# TG 16:1_16:1_20:4

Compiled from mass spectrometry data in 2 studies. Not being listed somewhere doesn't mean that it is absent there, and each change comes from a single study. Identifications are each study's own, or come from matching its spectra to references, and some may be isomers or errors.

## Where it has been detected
- liver (Mus musculus) | 1 study

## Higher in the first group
- ferrostatin-1 plus IKE vs IKE alone (24 h), in human SU-DHL-6 diffuse large B cell lymphoma cells: 1.8x (n=3)

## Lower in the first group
- 500 nM IKE vs DMSO (24 h), in human SU-DHL-6 diffuse large B cell lymphoma cells: 1.5x (n=3)
- 1 µM IKE vs DMSO (24 h), in human SU-DHL-6 diffuse large B cell lymphoma cells: 1.8x (n=3)